== Metabolites in cecal contents of control Sprague-Dawley rats (negative-ion LC-MS) ==

Cecal contents were collected from untreated male Sprague-Dawley rats that served as controls in a study of lipopolysaccharide-induced acute lung injury and the herbal formula Dayuan Yin. These animals received only saline by gavage once a day for a week. The cecum is the main site of bacterial fermentation in the rat, so its contents mix diet-derived compounds, host secretions such as bile acids, and products of gut microbial metabolism.

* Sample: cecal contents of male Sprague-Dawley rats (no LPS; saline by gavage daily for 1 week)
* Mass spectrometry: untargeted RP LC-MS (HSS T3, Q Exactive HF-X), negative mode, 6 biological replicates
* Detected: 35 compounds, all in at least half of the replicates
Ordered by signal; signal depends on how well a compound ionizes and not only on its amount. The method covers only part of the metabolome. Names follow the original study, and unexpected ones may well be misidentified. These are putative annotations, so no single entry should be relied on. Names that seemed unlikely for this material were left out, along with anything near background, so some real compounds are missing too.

Equol sulfate; 3-(3-Hydroxyphenyl)propanoic acid; Deoxycholic acid; Phenylalanine; Tryptophan; 4-Pyridoxic acid; Glutaric acid; Enterodiol; LPE 16:0; Arachidonic acid.
Taurine; 2-Hydroxyisocaproic acid; Xanthine; Pantothenic acid; 4-Hydroxybenzoic acid; Indole-3-acetic acid; 4-Hydroxyphenyllactic acid; N-Acetylalanine; Pseudouridine; Stercobilin.
Xanthosine; Orotic acid; Indole-3-carboxylic acid; Threonine; 9-HODE; Protocatechuic acid; N-Acetyltyrosine; N-Acetylleucine; 4-Ethylphenol; Arginine.
Ferulic acid; N-Acetyltryptophan; Caffeic acid; Glycocholic acid; Pyridoxine.

Many of the most intense signals are products of gut bacteria. Equol sulfate comes from the bacterial conversion of the soy isoflavone daidzein. Deoxycholic acid is a secondary bile acid, and 3-(3-hydroxyphenyl)propanoic acid and enterodiol come from microbial breakdown of dietary polyphenols and lignans.